## PC 18:0_20:4

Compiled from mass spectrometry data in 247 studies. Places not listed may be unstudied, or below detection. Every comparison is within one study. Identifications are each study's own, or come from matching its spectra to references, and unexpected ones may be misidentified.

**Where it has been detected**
- blood plasma (Homo sapiens): 26 studies
- blood serum (Homo sapiens): 24 studies
- blood serum (Mus musculus): 24 studies
- liver (Mus musculus): 16 studies
- feces (Mus musculus): 13 studies
- blood serum (Rattus norvegicus): 8 studies
- brain (Mus musculus): 7 studies
- feces (Homo sapiens): 6 studies
- heart (Mus musculus): 5 studies
- breast milk (Homo sapiens): 4 studies
- gastrocnemius muscle (Mus musculus): 4 studies
- cecal contents (Mus musculus): 4 studies
- colon (Mus musculus): 4 studies
- blood plasma (Mus musculus): 3 studies
- cecal contents (Rattus norvegicus): 3 studies
- blood serum (Capra hircus): 2 studies
- HCT116 cells (Homo sapiens): 2 studies
- MDA-MB-231 cells (Homo sapiens): 2 studies
- saliva (Homo sapiens): 2 studies
- lung (Mus musculus): 2 studies
- striatum (Mus musculus): 2 studies
- colon contents (Mus musculus): 2 studies
- kidney (Mus musculus): 2 studies
- cerebral cortex (Mus musculus): 2 studies
- quadriceps muscle (Mus musculus): 2 studies
- skin (Anas platyrhynchos): 1 study
- jejunal contents (Bos taurus): 1 study
- blood serum (Bos taurus): 1 study
- blood serum (Canis lupus familiaris): 1 study
- lung (Canis lupus familiaris): 1 study
- lung (Canis lupus familiaris with Toxocara canis): 1 study
- sperm (Crassostrea gigas): 1 study
- hindgut (Cyprinus carpio): 1 study
- hindgut (Cyprinus carpio with Aeromonas hydrophila): 1 study
- kidney marrow (Danio rerio): 1 study
- blood serum (Felis catus): 1 study
- feces (Felis catus): 1 study
- blood serum (Gallus gallus): 1 study
- subcutaneous adipose tissue (Gallus gallus domesticus): 1 study
- HEK293 cells (Homo sapiens): 1 study
- blood (Homo sapiens): 1 study
- nasal cavity (Homo sapiens): 1 study
- MT-4 cells (Homo sapiens): 1 study
- nasal lavage fluid (Homo sapiens): 1 study
- aortic valve (Homo sapiens): 1 study
- iPSC-derived brain organoids (Homo sapiens): 1 study
- colostrum (Homo sapiens): 1 study
- colorectal tumor (Homo sapiens): 1 study
- HK-2 cells (Homo sapiens): 1 study
- breast cancer xenograft (Homo sapiens with Mus musculus): 1 study
- breast cancer xenograft (Homo sapiens with Mus musculus with Gallus gallus): 1 study
- diabetic foot ulcer (Homo sapiens with Staphylococcus aureus): 1 study
- platelets (Homo sapiens): 1 study
- NCI-H460 cells (Homo sapiens): 1 study
- HEC-1-B cells (Homo sapiens): 1 study
- synovial fluid (Homo sapiens): 1 study
- tear fluid (Homo sapiens): 1 study
- N/TERT-1 cells (Homo sapiens): 1 study
- kidney (Homo sapiens): 1 study
- vitreous humor (Homo sapiens): 1 study
- podocytes (Homo sapiens): 1 study
- SH-SY5Y cells (Homo sapiens): 1 study
- bronchial epithelial lining fluid (Homo sapiens): 1 study
- Ramos cells (Homo sapiens): 1 study
- urine (Homo sapiens): 1 study
- B cells (Homo sapiens): 1 study
- B cells (Homo sapiens with Human gammaherpesvirus 4): 1 study
- PC-3M cells (Homo sapiens): 1 study
- skin (Homo sapiens): 1 study
- patient-derived xenograft tumor (Homo sapiens with Mus musculus): 1 study
- breast tumor (Homo sapiens): 1 study
- meconium (Homo sapiens): 1 study
- leukocytes (Homo sapiens): 1 study
- red blood cells (Homo sapiens): 1 study
- gingiva (Homo sapiens): 1 study
- meningioma (Homo sapiens): 1 study
- MCF-7 cells (Homo sapiens): 1 study
- glioblastoma xenograft (Homo sapiens with Mus musculus): 1 study
- OVCAR-8 cells (Homo sapiens): 1 study
- 786-O cells (Homo sapiens): 1 study
- corpus callosum (Homo sapiens): 1 study
- PANC-1 cells (Homo sapiens): 1 study
- SW1990 cells (Homo sapiens): 1 study
- pancreas (Homo sapiens): 1 study
- Panc 10.05 cells (Homo sapiens): 1 study
- breast cancer cell lines (Homo sapiens): 1 study
- ISE6 cells (Ixodes scapularis): 1 study
- ISE6 cells (Ixodes scapularis with Anaplasma phagocytophilum): 1 study
- ISE6 cells (Ixodes scapularis with Borrelia burgdorferi): 1 study
- ISE6 cells (Ixodes scapularis with Rickettsia buchneri): 1 study
- hemolymph plasma (Litopenaeus vannamei with Vibrio parahaemolyticus): 1 study
- EO771 cells (Mus musculus): 1 study
- cancer-associated adipocytes (Mus musculus): 1 study
- heart left ventricle (Mus musculus): 1 study
- feces (Mus musculus with Rhizopus microsporus): 1 study
- RAW264.7 cells (Mus musculus): 1 study
- BV-2 cells (Mus musculus): 1 study
- intestinal contents (Mus musculus): 1 study
- frontal lobe (Mus musculus): 1 study
- hippocampus (Mus musculus): 1 study
- skin wound (Mus musculus): 1 study
- spleen B cells (Mus musculus): 1 study
- skin (Mus musculus): 1 study
- MSIE cells (Mus musculus): 1 study
- C2C12 cells (Mus musculus): 1 study
- hepatocytes (Mus musculus): 1 study
- left ventricle (Mus musculus): 1 study
- milk (Mus musculus): 1 study
- liver tumor (Mus musculus): 1 study
- colorectal tumor (Mus musculus): 1 study
- subcutaneous adipose tissue (Mus musculus): 1 study
- epididymal white adipose tissue (Mus musculus): 1 study
- skeletal muscle (Mus musculus): 1 study
- visceral white adipose tissue (Mus musculus): 1 study
- CD8-positive T cells (Mus musculus): 1 study
- embryonic stem cells (Mus musculus): 1 study
- prostate (Mus musculus): 1 study
- placenta (Mus musculus): 1 study
- fetal serum (Mus musculus): 1 study
- embryonic fibroblasts (Mus musculus): 1 study
- bone marrow-derived megakaryocytes (Mus musculus): 1 study
- megakaryocytes (Mus musculus): 1 study
- macrophages (Mus musculus): 1 study
- retina (Mus musculus): 1 study
- abdominal aorta (Oryctolagus cuniculus): 1 study
- skeletal muscle satellite cells (Ovis aries): 1 study
- left ventricle (Papio anubis): 1 study
- esophagus (Rattus norvegicus): 1 study
- blood plasma (Rattus norvegicus): 1 study
- hepatocytes (Rattus norvegicus): 1 study
- cardiomyocytes (Rattus norvegicus): 1 study
- blood serum (Sus scrofa): 1 study
- blood plasma (Sus scrofa): 1 study
- biceps femoris muscle (Sus scrofa): 1 study
- backfat (Sus scrofa): 1 study
- heart (Sus scrofa): 1 study
- liver (Sus scrofa): 1 study
- blubber (Tursiops truncatus): 1 study
- supragingival dental plaque (microbial community with Homo sapiens): 1 study

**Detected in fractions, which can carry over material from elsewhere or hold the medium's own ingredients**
- retina, photoreceptor outer segments (Danio rerio): 1 study
- PANC-1 cells, culture medium (Homo sapiens): 1 study
- adipocytes, culture medium (Homo sapiens): 1 study
- brain, synaptic vesicles (Mus musculus): 1 study
- brain, synaptic junctions (Mus musculus): 1 study
- brain, crude synaptosomal fraction (Rattus norvegicus): 1 study
- brain, synaptosomes (Rattus norvegicus): 1 study
- brain, synaptic junctions (Rattus norvegicus): 1 study

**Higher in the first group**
- high-fat diet vs normal diet, both with LPS — blood serum of LPS-treated mice — 2.8x (n=6)
- high-fat diet vs control diet, both wild type — blood serum of 24-week-old FVB mice — 1.5x (n=6)
- high-fat diet vs standard diet, wild type — epididymal white adipose tissue of adult male C57BL/6J mice — 2x (n=5)
- antibiotic treatment vs untreated — feces of female C57BL/6J mice — 6x (n=8)
- day 7 thrombopoietin culture vs freshly isolated day 0 — megakaryocytes from bone marrow of C57BL/6J mice — 2x (n=3)
- high-fat diet vs standard diet, wild type — skeletal muscle of adult male C57BL/6J mice — 1.7x (n=5)
- high-fat diet vs standard diet, NQO1 transgenic — skeletal muscle of adult male C57BL/6J mice — 1.7x (n=5)
- JTC801 (3.5 µM, 12 h) vs untreated — human SW1990 pancreatic cancer cells — 1.5x (n=6)
- high-fat diet vs standard diet, NQO1 transgenic — visceral white adipose tissue of adult male C57BL/6J mice — 1.8x (n=5)

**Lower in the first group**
- day 3 vs day 1 of megakaryocyte differentiation — megakaryocytes differentiated in culture with thrombopoietin from bone marrow cells of C57BL/6J mice — 2.8x (n=3)
- day 7 vs day 1 of megakaryocyte differentiation — megakaryocytes differentiated in culture with thrombopoietin from bone marrow cells of C57BL/6J mice — 1.8x (n=3)
- 24 h activation vs naive (0 h) — splenic CD8+ T cells from 8-week-old C57BL/6J mice, cultured in vitro — 1.6x (n=3)
- 48 h activation vs naive (0 h) — splenic CD8+ T cells from 8-week-old C57BL/6J mice, cultured in vitro — 5.4x (n=3)
- 96 h after activation vs naive (0 h) — splenic CD8+ T cells from 8-week-old C57BL/6J mice, cultured in vitro — 7.7x (n=3)
- ECI2 overexpression vs negative control vector — human HCT116 colorectal cancer cells — 2.5x (n=3)
- myocardial ischemia-reperfusion (infarct border zone) vs sham — left ventricular myocardium of male C57BL/6J mice — 1.8x (n=8)